== Metabolites in leaves of field-grown ribwort plantain (Plantago lanceolata) from a grassland biodiversity experiment ==

Leaves of ribwort plantain, a common grassland herb known for iridoid glycosides and phenylethanoid glycosides, were collected at peak biomass in May from plots of a long-running grassland biodiversity experiment in Germany. The plots differ in how many plant species grow together. Freeze-dried leaves were extracted in aqueous methanol and profiled by untargeted reversed-phase LC-MS in positive ion mode, with compound names assigned computationally from fragmentation spectra.

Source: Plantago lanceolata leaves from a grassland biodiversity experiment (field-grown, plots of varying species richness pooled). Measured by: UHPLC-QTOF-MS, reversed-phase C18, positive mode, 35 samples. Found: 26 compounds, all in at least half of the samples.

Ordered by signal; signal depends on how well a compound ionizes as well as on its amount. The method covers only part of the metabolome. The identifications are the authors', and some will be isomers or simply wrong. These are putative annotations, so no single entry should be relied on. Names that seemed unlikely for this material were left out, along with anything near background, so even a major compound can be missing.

Oleanolic acid; Apigenin 7-glucuronide; Vanillic acid; Glutamic acid; LPC 16:0; Chrysoeriol; LPC 18:3; LPE 18:2; LPE 18:3; Tyrosine; Aspartic acid; 13-HOTrE; Adenine; LPE 16:0; Asperuloside; Ferulic acid: found in 29 of 35; Coumaric acid: found in 31 of 35; Roseoside: found in 33 of 35; Vanillin: found in 33 of 35; 3-O-Feruloylquinic acid: found in 33 of 35; Phenylacetic acid: found in 32 of 35; Pyridoxine: found in 32 of 35; MGMG 18:2: found in 18 of 35; Sinapoyl glucoside: found in 23 of 35; gamma-Glu-Val: found in 33 of 35; Ile-Pro: found in 33 of 35.

The triterpenoid oleanolic acid and the flavone apigenin 7-glucuronide lead the list, with chrysoeriol and the iridoid asperuloside also present.